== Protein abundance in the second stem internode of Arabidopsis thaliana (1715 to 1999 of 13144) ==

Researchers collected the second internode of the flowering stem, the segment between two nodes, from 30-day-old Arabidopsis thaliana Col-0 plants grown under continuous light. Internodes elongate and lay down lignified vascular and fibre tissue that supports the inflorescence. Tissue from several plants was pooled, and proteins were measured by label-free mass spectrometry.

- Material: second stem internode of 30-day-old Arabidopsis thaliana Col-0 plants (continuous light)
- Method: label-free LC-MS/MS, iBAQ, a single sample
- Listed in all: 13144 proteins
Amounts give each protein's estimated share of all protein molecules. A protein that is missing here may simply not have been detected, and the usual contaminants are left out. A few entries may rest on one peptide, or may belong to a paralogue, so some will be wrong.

At5g24710 (Uncharacterized protein At5g24710): 92 ppm; AT3G61820: 92 ppm; UBP6 (Ubiquitin carboxyl-terminal hydrolase 6): 92 ppm; MAP1B (Methionine aminopeptidase 1B, chloroplastic): 92 ppm; HOP1 (Hsp70-Hsp90 organizing protein 1): 92 ppm; At3g07470 (DUF538 family protein): 92 ppm; VHA-G2 (V-type proton ATPase subunit G2): 92 ppm; AT3G52230: 92 ppm; GLP5A (Germin-like protein subfamily 1 member 20): 92 ppm; EXPA5 (Expansin-A5): 92 ppm; AT5G63620: 92 ppm; HIR4 (Hypersensitive-induced response protein 4): 92 ppm; At2g43945 (Cysteine sulfinate desulfinase/cysteine desulfurase and related enzymes): 92 ppm; At1g70820 (phosphoglucomutase (alpha-D-glucose-1,6-bisphosphate-dependent)): 91 ppm; At5g54750 (Trafficking protein particle complex subunit): 91 ppm; PYD2 (Dihydropyrimidinase): 91 ppm; RANGAP1 (RAN GTPase-activating protein 1): 91 ppm.
MORF9 (Multiple organellar RNA editing factor 9, chloroplastic): 91 ppm; BIP1 (Heat shock 70 kDa protein BIP1): 91 ppm; PDF2.2 (Defensin-like protein 2): 91 ppm; RPS12A (Small ribosomal subunit protein eS12z): 91 ppm; DDI1 (Protein DNA-DAMAGE INDUCIBLE 1): 91 ppm; CSP2 (Cold shock protein 2): 91 ppm; At3g12050 (Uncharacterized protein At3g12050): 91 ppm; UGT88A1 (UDP-glycosyltransferase 88A1): 90 ppm; At3g14920 (Peptide N-acetyl-beta-D-glucosaminyl asparaginase amidase A N-terminal domain-containing protein): 90 ppm; At2g26730 (Probable inactive receptor kinase At2g26730): 90 ppm; At5g13030 (Selenoprotein O): 90 ppm; CRD1 (Magnesium-protoporphyrin IX monomethyl ester [oxidative] cyclase, chloroplastic): 90 ppm; FAX1 (Protein FATTY ACID EXPORT 1, chloroplastic): 90 ppm; PPI1 (Proton pump-interactor 1): 90 ppm; TMN7 (Transmembrane 9 superfamily member 7): 90 ppm; TRX2 (Thioredoxin H2): 90 ppm; ISPF (2-C-methyl-D-erythritol 2,4-cyclodiphosphate synthase, chloroplastic): 90 ppm.
PAP9 (Probable plastid-lipid-associated protein 9, chloroplastic): 90 ppm; SYT5 (Synaptotagmin-5): 90 ppm; RSZ21 (Serine/arginine-rich splicing factor RSZ21): 90 ppm; HDT3 (Histone deacetylase HDT3): 89 ppm; At5g11560 (ER membrane protein complex subunit 1): 89 ppm; WLIN2A (LIM domain-containing protein WLIM2a): 89 ppm; Mge2 (GrpE protein homolog 2, mitochondrial): 89 ppm; PP2AA1 (Serine/threonine-protein phosphatase 2A 65 kDa regulatory subunit A alpha isoform): 89 ppm; PGPS2 (CDP-diacylglycerol--glycerol-3-phosphate 3-phosphatidyltransferase 2): 89 ppm; DJ1F (DJ-1 protein homolog F): 89 ppm; PEX11E (Peroxisomal membrane protein 11E): 89 ppm; At5g65750 (2-oxoglutarate dehydrogenase, E1 component): 89 ppm; IMPA4 (Importin subunit alpha-4): 89 ppm; GUX1 (UDP-glucuronate:xylan alpha-glucuronosyltransferase 1): 89 ppm; XBCP3: 89 ppm; GER1 (GDP-L-fucose synthase 1): 89 ppm; TIF3H1 (Eukaryotic translation initiation factor 3 subunit H): 89 ppm.
AT4G16060: 88 ppm; OXP1 (5-oxoprolinase 1): 88 ppm; At2g26230 (Uricase): 88 ppm; SQD1 (UDP-sulfoquinovose synthase, chloroplastic): 88 ppm; At5g05670 (Signal recognition particle receptor subunit beta): 88 ppm; At1g04420 (Aldo/keto reducatase family protein): 88 ppm; ALDH2C4 (Aldehyde dehydrogenase family 2 member C4): 88 ppm; At3g47590 (Alpha/beta-Hydrolases superfamily protein): 88 ppm; At1g62640 (Beta-ketoacyl-[acyl-carrier-protein] synthase III, chloroplastic): 88 ppm; At3g57050 (Cystathionine beta-lyase, chloroplastic): 88 ppm; SAG13 (Senescence-associated protein 13): 88 ppm; ARA1 (L-arabinokinase): 88 ppm; SR34 (Serine/arginine-rich-splicing factor SR34): 88 ppm; ABCE2 (ABC transporter E family member 2): 88 ppm; SUFE1 (SufE-like protein 1, chloroplastic/mitochondrial): 87 ppm; NUDT1 (Nudix hydrolase 1): 87 ppm; ndhK (NAD(P)H-quinone oxidoreductase subunit K, chloroplastic): 87 ppm.
RPL31B (Large ribosomal subunit protein eL31y): 87 ppm; TPL (Protein TOPLESS): 87 ppm; CCB1 (Protein COFACTOR ASSEMBLY OF COMPLEX C SUBUNIT B CCB1, chloroplastic): 87 ppm; At2g34040 (Apoptosis inhibitory protein 5 (API5)): 87 ppm; NQR (NADPH:quinone oxidoreductase): 87 ppm; TIC22 (Protein TIC 22, chloroplastic): 87 ppm; DEK3 (DEK domain-containing chromatin-associated protein 3): 87 ppm; WLIM2B (LIM domain-containing protein WLIM2b): 87 ppm; At3g18860 (Transducin family protein / WD-40 repeat family protein): 87 ppm; At1g23460 (endo-polygalacturonase): 87 ppm; BPA1 (Binding partner of ACD11 1): 86 ppm; At3g62820 (Pectinesterase inhibitor domain-containing protein): 86 ppm; PPOX2 (Protoporphyrinogen oxidase 2, chloroplastic/mitochondrial): 86 ppm; CSI1 (Protein CELLULOSE SYNTHASE INTERACTIVE 1): 86 ppm; At3g26460 (Major latex protein-like): 86 ppm; UBP12 (Ubiquitin C-terminal hydrolase 12): 86 ppm; At1g64330 (At1g64330): 86 ppm.
GDPDL4 (Glycerophosphodiester phosphodiesterase GDPDL4): 86 ppm; HCF164 (Thioredoxin-like protein HCF164, chloroplastic): 86 ppm; PGD1 (6-phosphogluconate dehydrogenase, decarboxylating 1, chloroplastic): 86 ppm; ASB2 (Anthranilate synthase beta subunit 2, chloroplastic): 86 ppm; MT-CYB (Cytochrome b): 86 ppm; At1g67350 (At1g67350): 86 ppm; At5g18800 (NADH dehydrogenase [ubiquinone] 1 alpha subcomplex subunit 8-B): 86 ppm; AARE (Acylamino-acid-releasing enzyme): 86 ppm; CAS1 (Cycloartenol synthase): 86 ppm; AT3G07720: 86 ppm; PAA1 (Proteasome subunit alpha type-6-A): 86 ppm; GER2 (Putative GDP-L-fucose synthase 2): 86 ppm; At4g02290 (Endoglucanase 17): 86 ppm; LACS9 (Long chain acyl-CoA synthetase 9, chloroplastic): 86 ppm; ACCT1 (Acetyl-CoA acetyltransferase 1): 86 ppm; ABCI6 (ABC transporter I family member 6, chloroplastic): 85 ppm; At4g10320 (Isoleucine--tRNA ligase, cytoplasmic): 85 ppm.
VPS26B (Vacuolar protein sorting-associated protein 26B): 85 ppm; VHA-B2 (V-type proton ATPase subunit B2): 85 ppm; At4g24350 (Phosphorylase superfamily protein): 85 ppm; At4g39150 (AT4g39150/T22F8_50): 85 ppm; GATA (Glutamyl-tRNA(Gln) amidotransferase subunit A, chloroplastic/mitochondrial): 85 ppm; SCAR4 (Protein SCAR4): 85 ppm; PAE12 (Pectin acetylesterase 12): 85 ppm; RSZ22 (Serine/arginine-rich splicing factor RSZ22): 85 ppm; GWD3 (Phosphoglucan, water dikinase, chloroplastic): 85 ppm; rpl23-A (Large ribosomal subunit protein uL23cz/uL23cy): 85 ppm; TMN11 (Transmembrane 9 superfamily member 11): 85 ppm; ndhO (NAD(P)H-quinone oxidoreductase subunit O, chloroplastic): 84 ppm; TBL38: 84 ppm; At2g25970 (K Homology domain-containing protein): 84 ppm; PXG4 (Probable peroxygenase 4): 84 ppm; BAM2 (Beta-amylase 2, chloroplastic): 84 ppm; NSP5 (Thiohydroximate-O-sulfate sulfur/sulfate-lyase (nitrile-forming) NSP5): 84 ppm.
GLTP1 (Glycolipid transfer protein 1): 84 ppm; MPC3 (Mitochondrial pyruvate carrier 3): 84 ppm; PXM16 (Insulin-degrading enzyme-like 1, peroxisomal): 83 ppm; AP4M (AP-4 complex subunit mu): 83 ppm; BSK5 (Serine/threonine-protein kinase BSK5): 83 ppm; GNAT8 (GCN5-related N-acetyltransferase 8): 83 ppm; PNSB1 (Photosynthetic NDH subunit of subcomplex B 1, chloroplastic): 83 ppm; At3g15020 (Malate dehydrogenase 2, mitochondrial): 83 ppm; ARAC10 (Rac-like GTP-binding protein ARAC10): 83 ppm; CLPR3 (ATP-dependent Clp protease proteolytic subunit-related protein 3, chloroplastic): 83 ppm; TRN1 (Transportin-1): 83 ppm; ISPH (4-hydroxy-3-methylbut-2-enyl diphosphate reductase, chloroplastic): 83 ppm; AT5G36210: 83 ppm; At1g52670 ((thale cress) hypothetical protein): 83 ppm; CLPT2 (ATP-dependent Clp protease ATP-binding subunit CLPT2, chloroplastic): 83 ppm; GAPCP1 (Glyceraldehyde-3-phosphate dehydrogenase GAPCP1, chloroplastic): 83 ppm; AT5G37360: 83 ppm.
At5g64030 (Probable methyltransferase PMT26): 83 ppm; 4CLL5 (Peroxisomal OPC-8:0-CoA ligase 1): 82 ppm; XCP1 (Cysteine protease XCP1): 82 ppm; CLPB3 (Chaperone protein ClpB3, chloroplastic): 82 ppm; At5g11680 (Classical AGP protein): 82 ppm; At3g13560 (Glucan endo-1,3-beta-glucosidase 4): 82 ppm; DRP1E (Phragmoplastin DRP1E): 82 ppm; HAT (Zinc finger BED domain-containing protein DAYSLEEPER): 82 ppm; AT5G22460: 82 ppm; CDI (Protein CDI): 82 ppm; MIC10 (MICOS complex subunit MIC10): 82 ppm; AGD8 (Probable ADP-ribosylation factor GTPase-activating protein AGD8): 82 ppm; MTACP2 (Acyl carrier protein 2, mitochondrial): 82 ppm; At2g45990 (Ribosomal RNA small subunit methyltransferase G): 82 ppm; At2g29340 (Tropinone reductase homolog At2g29340): 82 ppm; AT4G10750: 82 ppm; PER31 (Peroxidase 31): 82 ppm.
ZDS1 (Zeta-carotene desaturase, chloroplastic/chromoplastic): 82 ppm; VDE1 (Violaxanthin de-epoxidase, chloroplastic): 82 ppm; GLDH (L-galactono-1,4-lactone dehydrogenase, mitochondrial): 82 ppm; SRC2 (Protein SRC2 homolog): 82 ppm; CCS (Copper chaperone for superoxide dismutase, chloroplastic/cytosolic): 81 ppm; At5g38830 (Cysteine--tRNA ligase 2, cytoplasmic): 81 ppm; ARP4 (Actin-related protein 4): 81 ppm; 4CLL7 (4-coumarate--CoA ligase-like 7): 81 ppm; At5g19370 (Rhodanese-like/PpiC domain-containing protein 12, chloroplastic): 81 ppm; At5g58090 (Glucan endo-1,3-beta-glucosidase 6): 81 ppm; OVA6 (Proline--tRNA ligase, chloroplastic/mitochondrial): 81 ppm; At1g60070 (AP-1 complex subunit gamma-2): 81 ppm; At2g23120 (Expressed protein): 81 ppm; At5g61510 (Probable quinone oxidoreductase): 81 ppm; ALY2 (THO complex subunit 4B): 81 ppm; YCF37: 81 ppm; NPSN13 (Novel plant SNARE 13): 81 ppm.
EPSIN1 (Clathrin interactor EPSIN 1): 81 ppm; PHB2 (Prohibitin-2, mitochondrial): 81 ppm; At5g48900 (Probable pectate lyase 20): 81 ppm; At3g60450 (Phosphoglycerate mutase family protein): 81 ppm; At2g35010 (Thioredoxin O1, mitochondrial): 81 ppm; XTH6 (Probable xyloglucan endotransglucosylase/hydrolase protein 6): 81 ppm; ADH1 (Alcohol dehydrogenase class-P): 81 ppm; PGRL1B (PGR5-like protein 1B, chloroplastic): 80 ppm; ISPG (4-hydroxy-3-methylbut-2-en-1-yl diphosphate synthase (ferredoxin), chloroplastic): 80 ppm; At3g58140 (Phenylalanine--tRNA ligase, chloroplastic/mitochondrial): 80 ppm; LSM3B (Sm-like protein LSM3B): 80 ppm; RGGC (RGG repeats nuclear RNA binding protein C): 80 ppm; NTF2 (Nuclear transport factor 2): 80 ppm; PRP19B (Pre-mRNA-processing factor 19 homolog 2): 80 ppm; UGT78D1 (Flavonol-3-O-rhamnosyltransferase): 80 ppm; LAC2 (Laccase-2): 80 ppm; At3g07460 (Transmembrane protein): 80 ppm.
CESA7 (Cellulose synthase A catalytic subunit 7 [UDP-forming]): 80 ppm; APK1 (Adenylyl-sulfate kinase 1, chloroplastic): 80 ppm; BGLU40 (Beta-glucosidase 40): 80 ppm; RAPTOR1 (Regulatory-associated protein of TOR 1): 80 ppm; At4g20830 (Berberine bridge enzyme-like 19): 80 ppm; FKBP19 (Peptidyl-prolyl cis-trans isomerase FKBP19, chloroplastic): 80 ppm; RPL19C (Large ribosomal subunit protein eL19y): 80 ppm; STL2P (SEC12-like protein 2): 80 ppm; PAB (Protein IN CHLOROPLAST ATPASE BIOGENESIS, chloroplastic): 80 ppm; IVD (Isovaleryl-CoA dehydrogenase, mitochondrial): 79 ppm; TFCA (Tubulin-folding cofactor A): 79 ppm; LIP2 (Octanoyltransferase LIP2, mitochondrial): 79 ppm; VIK (Serine/threonine-protein kinase VIK): 79 ppm; HSP70-2 (Heat shock 70 kDa protein 2): 79 ppm; At3g56460 (Enoyl reductase (ER) domain-containing protein): 79 ppm; AP1M2 (AP-1 complex subunit mu-2): 79 ppm; BXL2 (Probable beta-D-xylosidase 2): 79 ppm.
At1g69030 (BSD domain-containing protein): 79 ppm; ENO3 (Cytosolic enolase 3): 79 ppm; OVA9 (Glutamine--tRNA ligase, cytoplasmic): 79 ppm; CYP79F1 (Dihomomethionine N-hydroxylase): 79 ppm; At1g11930 (Pyridoxal phosphate homeostasis protein): 78 ppm; FTIP4 (FT-interacting protein 4): 78 ppm; RPS6A (Small ribosomal subunit protein eS6z): 78 ppm; GET3A (ATPase GET3A): 78 ppm; DPE1 (4-alpha-glucanotransferase DPE1, chloroplastic/amyloplastic): 78 ppm; At1g76020 (Thioredoxin-like fold domain-containing protein): 78 ppm; IQD31 (Protein IQ-DOMAIN 31): 78 ppm; CXE12 (Probable carboxylesterase 12): 78 ppm; EGY2 (Probable zinc metalloprotease EGY2, chloroplastic): 78 ppm; At1g16350 (Inosine-5'-monophosphate dehydrogenase 2): 78 ppm; PSD3 (Phosphatidylserine decarboxylase proenzyme 3): 78 ppm; At2g03510 (Expressed protein): 78 ppm; BSK1 (Serine/threonine-protein kinase BSK1): 78 ppm.
At1g51060 (Probable histone H2A.1): 78 ppm; BRO1 (Vacuolar-sorting protein BRO1): 78 ppm; PNSB3 (Photosynthetic NDH subunit of subcomplex B 3, chloroplastic): 78 ppm; FOLD4 (Bifunctional protein FolD 4, chloroplastic): 78 ppm; UXS1 (UDP-glucuronic acid decarboxylase 1): 78 ppm; WDL3 (Protein WVD2-like 3): 78 ppm; BCB (Blue copper protein): 78 ppm; RPL27C (Large ribosomal subunit protein eL27x): 78 ppm; MBD10 (Methyl-CpG-binding domain-containing protein 10): 78 ppm; ACD32.1: 78 ppm; NFYC9 (Nuclear transcription factor Y subunit C-9): 77 ppm; SLY1 (SEC1 family transport protein SLY1): 77 ppm; At4g29670 (Thioredoxin-like 2-2, chloroplastic): 77 ppm; HISN2 (Histidine biosynthesis bifunctional protein hisIE, chloroplastic): 77 ppm; At1g19940 (Endoglucanase 2): 77 ppm; PGL3 (6-phosphogluconolactonase 3, chloroplastic): 77 ppm; PSRP6 (Large ribosomal subunit protein cL38): 77 ppm.
At3g02760 (Histidine--tRNA ligase, cytoplasmic): 77 ppm; ADNT1 (Mitochondrial adenine nucleotide transporter ADNT1): 77 ppm; TUBG1 (Tubulin gamma-1 chain): 77 ppm; At5g23890 (AT5G23890 protein): 77 ppm; NOP5-2 (Probable nucleolar protein 5-2): 77 ppm; ABCF4 (ABC transporter F family member 4): 77 ppm; NOP56: 76 ppm; ACO4 (1-aminocyclopropane-1-carboxylate oxidase 4): 76 ppm; AT3G59870: 76 ppm; CXXS1 (Thioredoxin-like protein CXXS1): 76 ppm; P4H2 (Prolyl 4-hydroxylase 2): 76 ppm; At5g16010 (3-oxo-5-alpha-steroid 4-dehydrogenase family protein): 76 ppm; LACS6 (Long chain acyl-CoA synthetase 6, peroxisomal): 76 ppm; At3g02200 (Eukaryotic translation initiation factor 3 subunit M): 76 ppm; TGD5 (Protein TRIGALACTOSYLDIACYLGLYCEROL 5, chloroplastic): 76 ppm; AT1G56050: 76 ppm; GRF8 (14-3-3-like protein G-BOX factor 14 kappa): 76 ppm.
SCY1 (Preprotein translocase subunit SCY1, chloroplastic): 76 ppm; At2g25280 (Protein MEMO1): 76 ppm; RPL17 (Large ribosomal subunit protein bL17c): 76 ppm; AT3G05000: 76 ppm; SSU2 (3-isopropylmalate dehydratase small subunit 2): 76 ppm; At2g03200 (Putative chloroplast nucleoid DNA binding protein): 76 ppm; BIG5 (Brefeldin A-inhibited guanine nucleotide-exchange protein 5): 76 ppm; WHY3 (Single-stranded DNA-binding protein WHY3, chloroplastic): 76 ppm; NADP-ME1 (NADP-dependent malic enzyme 1): 76 ppm; ZEP (Zeaxanthin epoxidase, chloroplastic): 76 ppm; EIF2B (Eukaryotic translation initiation factor 2 subunit beta): 75 ppm; CYN (Cyanate hydratase): 75 ppm; RPS9 (Small ribosomal subunit protein uS9c): 75 ppm; ESK1 (Xylan O-acetyltransferase 1): 75 ppm; PDX11 (Pyridoxal 5'-phosphate synthase subunit PDX1.1): 75 ppm; At3g27200 (At3g27200): 75 ppm; At3g43540 (Initiation factor 4F subunit (DUF1350)): 75 ppm.
IDH6 (Isocitrate dehydrogenase [NAD] catalytic subunit 6, mitochondrial): 75 ppm; AT5G16550: 75 ppm; FTSH8 (ATP-dependent zinc metalloprotease FTSH 8, chloroplastic): 75 ppm; CYSD1 (Bifunctional L-3-cyanoalanine synthase/cysteine synthase D1): 75 ppm; ndhU (NAD(P)H-quinone oxidoreductase subunit U, chloroplastic): 74 ppm; STP1 (Sugar transport protein 1): 74 ppm; NBP35 (Cytosolic Fe-S cluster assembly factor NBP35): 74 ppm; At3g02880 (Probable inactive receptor kinase At3g02880): 74 ppm; At2g39960 (Signal peptidase complex subunit 2): 74 ppm; LKHA4 (Leucine aminopeptidase): 74 ppm; At3g15260 (Probable protein phosphatase 2C 39): 74 ppm; At3g44620 (acid phosphatase): 74 ppm; At1g21900 (Transmembrane emp24 domain-containing protein p24delta5): 74 ppm.